# PC 18:1_19:0

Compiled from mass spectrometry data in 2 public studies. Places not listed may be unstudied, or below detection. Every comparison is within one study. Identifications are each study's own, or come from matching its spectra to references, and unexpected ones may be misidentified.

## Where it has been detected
- blood (Homo sapiens) [1 study]
- blood plasma (Homo sapiens) [1 study]
- liver (Mus musculus) [1 study]
- skin (Mus musculus) [1 study]
- testis (Mus musculus) [1 study]